**12-Methyltridecanoic acid**

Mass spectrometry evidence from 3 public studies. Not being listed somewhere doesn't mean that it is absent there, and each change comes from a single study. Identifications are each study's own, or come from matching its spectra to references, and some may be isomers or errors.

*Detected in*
- feces (Felis catus); 1 study
- feces (Homo sapiens); 1 study
- cecal contents (Mus musculus); 1 study

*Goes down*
- infants vs their mothers — human feces — 1.8x (n=65)